== Metabolites in rumen fluid of Holstein growing heifers in spring (LC-MS, negative mode) ==

Rumen fluid was collected by oral stomach tube from Holstein growing heifers about seven months old, filtered through gauze, frozen, and profiled by untargeted reverse-phase liquid chromatography–mass spectrometry in negative ion mode. Samples were taken in April, when the temperature–humidity index was low and the animals were not heat stressed. Rumen fluid is a fermentation broth shaped by the microbial community breaking down the feed, so it contains plant-derived compounds and microbial products as well as host secretions.

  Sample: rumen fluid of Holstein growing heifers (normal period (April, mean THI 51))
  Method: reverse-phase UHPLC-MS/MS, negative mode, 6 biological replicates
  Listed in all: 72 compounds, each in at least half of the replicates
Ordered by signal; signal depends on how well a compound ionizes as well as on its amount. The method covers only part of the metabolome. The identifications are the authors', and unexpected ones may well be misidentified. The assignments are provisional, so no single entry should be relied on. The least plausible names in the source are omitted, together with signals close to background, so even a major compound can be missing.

1. Azelaic acid
2. 3-Hydroxycinnamic acid
3. Arachidic acid
4. Palmitic acid
5. Hippuric acid
6. Xanthine
7. FA 17:1
8. Pentadecanoic acid
9. FA 20:1
10. Glutamic acid
11. Phenyllactic acid
12. Benzoic acid
13. FA 20:2
14. PE 18:1_18:2
15. Uracil
16. Phenylalanine
17. LPE 18:1
18. 4-Hydroxybenzaldehyde
19. LPA 16:0
20. Malic acid
21. 4-Hydroxyphenyllactic acid
22. LPA 18:0
23. Gluconic acid
24. Uridine
25. Chlorogenic acid
26. Glutaric acid
27. N-Acetylglucosamine
28. Thymidine
29. 2-Hydroxyglutaric acid
30. LPC 16:0
31. Tyrosine
32. 4-Ethylphenol
33. Fructose
34. FA 13:0
35. 3-Hydroxybutyric acid
36. Ornithine
37. Lauric acid
38. Aspartic acid
39. 4-Pyridoxic acid
40. UMP
41. Equol
42. 3-Hydroxy-3-methylglutaric acid
43. Citrulline
44. LPE 18:2
45. LPC 18:1
46. 2-Oxoadipic acid
47. LPE 18:0
48. Phenylacetylglycine
49. Xanthosine
50. LPC 18:0
51. LPC 18:2
52. Threonine
53. 1-Methylxanthine
54. Heptanoic acid
55. GMP
56. Glutamine
57. Chenodeoxycholic acid
58. Pyridoxal
59. Ala-Leu
60. Mannitol
61. Histidine
62. Arginine
63. 3-Aminoisobutyric acid
64. Taurine
65. Guanosine
66. Allantoin
67. Quinic acid
68. Capric acid
69. AMP
70. Caprylic acid
71. DGDG 18:1_18:3
72. Cholic acid

Azelaic acid and 3-hydroxycinnamic acid lead the list, followed by long-chain fatty acids that include odd-chain species such as pentadecanoic acid and FA 17:1, which are typical of rumen bacteria. Plant phenolic derivatives such as chlorogenic acid, 4-hydroxybenzaldehyde and 4-ethylphenol also appear. The main short-chain fermentation acids (acetate, propionate, butyrate) do not appear here, as this reverse-phase LC-MS method captures such small acids poorly.